== PC 20:4_34:6 ==

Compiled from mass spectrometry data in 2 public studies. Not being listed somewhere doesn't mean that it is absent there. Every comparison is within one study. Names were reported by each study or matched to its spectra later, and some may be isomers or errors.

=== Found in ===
- eye (Mus musculus) | 1 study
- retina (Mus musculus) | 1 study

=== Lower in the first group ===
- oxygen-induced retinopathy vs normal development, postnatal day 12 — retinas of C57BL/6J mouse pups — 1.7-fold (n=6)